# PE P-18:0_18:1

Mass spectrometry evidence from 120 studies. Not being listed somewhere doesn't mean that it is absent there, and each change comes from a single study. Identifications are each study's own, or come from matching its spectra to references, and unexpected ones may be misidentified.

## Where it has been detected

* blood plasma (Homo sapiens): 15 studies
* blood serum (Mus musculus): 11 studies
* blood serum (Homo sapiens): 7 studies
* liver (Mus musculus): 6 studies
* brain (Mus musculus): 6 studies
* heart (Mus musculus): 4 studies
* blood plasma (Mus musculus): 3 studies
* HCT116 cells (Homo sapiens): 2 studies
* MDA-MB-231 cells (Homo sapiens): 2 studies
* breast milk (Homo sapiens): 2 studies
* skin (Mus musculus): 2 studies
* colon contents (Mus musculus): 2 studies
* cerebral cortex (Mus musculus): 2 studies
* quadriceps muscle (Mus musculus): 2 studies
* blood serum (Rattus norvegicus): 2 studies
* blood serum (Sus scrofa): 2 studies
* BmN cells (Bombyx mori): 1 study
* mammary epithelial cells (Bos taurus): 1 study
* lung (Canis lupus familiaris): 1 study
* lung (Canis lupus familiaris with Toxocara canis): 1 study
* head (Drosophila melanogaster): 1 study
* cecal contents (Gallus gallus): 1 study
* blood serum (Gallus gallus): 1 study
* HL-60 cells (Homo sapiens): 1 study
* HCCLM3 cells (Homo sapiens): 1 study
* nasal lavage fluid (Homo sapiens): 1 study
* iPSC-derived brain organoids (Homo sapiens): 1 study
* colostrum (Homo sapiens): 1 study
* colorectal tumor (Homo sapiens): 1 study
* A549 cells (Homo sapiens): 1 study
* HEC-1-B cells (Homo sapiens): 1 study
* 786-O xenograft tumor (Homo sapiens with Mus musculus): 1 study
* SH-SY5Y cells (Homo sapiens): 1 study
* bronchial epithelial lining fluid (Homo sapiens): 1 study
* sputum (Homo sapiens): 1 study
* Ramos cells (Homo sapiens): 1 study
* saliva (Homo sapiens): 1 study
* urine (Homo sapiens): 1 study
* PC-3M cells (Homo sapiens): 1 study
* skin (Homo sapiens): 1 study
* patient-derived xenograft tumor (Homo sapiens with Mus musculus): 1 study
* breast tumor (Homo sapiens): 1 study
* leukocytes (Homo sapiens): 1 study
* gingiva (Homo sapiens): 1 study
* meningioma (Homo sapiens): 1 study
* MRC-5 cells (Homo sapiens): 1 study
* MRC-5 cells (Homo sapiens with Human betaherpesvirus 5): 1 study
* glioblastoma xenograft (Homo sapiens with Mus musculus): 1 study
* OVCAR-8 cells (Homo sapiens): 1 study
* 786-O cells (Homo sapiens): 1 study
* cerebral cortex (Homo sapiens): 1 study
* corpus callosum (Homo sapiens): 1 study
* pancreas (Homo sapiens): 1 study
* Panc 10.05 cells (Homo sapiens): 1 study
* ISE6 cells (Ixodes scapularis): 1 study
* ISE6 cells (Ixodes scapularis with Anaplasma phagocytophilum): 1 study
* ISE6 cells (Ixodes scapularis with Borrelia burgdorferi): 1 study
* ISE6 cells (Ixodes scapularis with Rickettsia buchneri): 1 study
* EO771 cells (Mus musculus): 1 study
* sperm (Mus musculus): 1 study
* BV-2 cells (Mus musculus): 1 study
* spleen B cells (Mus musculus): 1 study
* 4T1 tumor (Mus musculus): 1 study
* MSIE cells (Mus musculus): 1 study
* gastrocnemius muscle (Mus musculus): 1 study
* colon (Mus musculus): 1 study
* colon contents (Mus musculus with Toxoplasma gondii): 1 study
* lung (Mus musculus): 1 study
* lens (Mus musculus): 1 study
* lens fiber cells (Mus musculus): 1 study
* epididymal white adipose tissue (Mus musculus): 1 study
* skeletal muscle (Mus musculus): 1 study
* visceral white adipose tissue (Mus musculus): 1 study
* embryonic stem cells (Mus musculus): 1 study
* prostate (Mus musculus): 1 study
* placenta (Mus musculus): 1 study
* fetal serum (Mus musculus): 1 study
* embryonic fibroblasts (Mus musculus): 1 study
* retina (Mus musculus): 1 study
* striatum (Mus musculus): 1 study
* colon contents (Mus musculus with Trichinella spiralis): 1 study
* hippocampus (Mus musculus): 1 study
* alveolar macrophages (Mus musculus): 1 study
* feces (Mus musculus): 1 study
* longissimus dorsi muscle (Ovis aries): 1 study
* skeletal muscle satellite cells (Ovis aries): 1 study
* left ventricle (Papio anubis): 1 study
* cardiomyocytes (Rattus norvegicus): 1 study
* oocytes (Sus scrofa): 1 study
* placenta (Sus scrofa): 1 study
* heart (Sus scrofa): 1 study
* liver (Sus scrofa): 1 study
* blubber (Tursiops truncatus): 1 study

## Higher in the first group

* Newcastle disease virus infection (MOI 3, 24 h) vs mock, in human A549 lung carcinoma cells: 2.1-fold (n=5)
* four weeks of swimming exercise vs sedentary, in heart tissue of C57BL/6J mice: 1.8-fold (n=5)
* smoking cessation after 3 months vs continued cigarette smoke, 6 months, in lung of female ApoE-/- mice: 1.7-fold (n=9)
* PDAC tumor vs non-tumor pancreatic tissue, in pancreatic tissue from patients with pancreatic ductal adenocarcinoma: 1.7-fold (n=33)
* insulin adipogenic induction vs uninduced, in cultured skeletal muscle satellite cells isolated from longissimus dorsi of 1-day-old Hu sheep: 2.6-fold (n=6)
* acute wound edge day 1 vs unwounded skin, in skin biopsies from the lower leg of older human adults: 2-fold (n=13)

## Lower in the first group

* acute GvHD onset vs no GvHD, both after allogeneic stem cell transplant, in EDTA blood plasma of adults: 2.4-fold (n=12)
* transplant recipients at acute GvHD onset vs healthy sibling donors, in EDTA blood plasma of adults: 3-fold (n=12)
* transplant recipients at acute GVHD onset vs healthy sibling donors, in human EDTA blood plasma from adults in HLA-identical sibling stem cell transplant pairs: 1.9-fold (n=26)
* FH-wildtype RCC vs no-tumor controls, in human blood plasma: 2.2-fold (n=10)
* ECI2 overexpression vs negative control vector, in human HCT116 colorectal cancer cells: 1.8-fold (n=3)
* cigarette smoke vs filtered air, 6 months, in lung of female ApoE-/- mice: 1.5-fold (n=9)
* grade III (anaplastic) vs grade I (benign) meningioma, in human meningioma tumour tissue: 2.2-fold (n=6)
* grade II (atypical) vs grade I (benign) meningioma, in human meningioma tumour tissue: 1.5-fold (n=16)
* PEX3 knockout vs non-targeting control, both uninfected, in human MRC-5 lung fibroblasts: 2.5-fold (n=3)
* PEX3 knockout vs non-targeting control, both HCMV-infected, in human MRC-5 lung fibroblasts: 2.5-fold (n=3)
* Hi-MYC vs wild type, both on control diet, in dorsolateral prostate lobes of 24-week-old FVB mice: 1.9-fold (n=6)
* acute wound edge day 7 vs day 1, in skin biopsies from the lower leg of older human adults: 1.5-fold (n=13)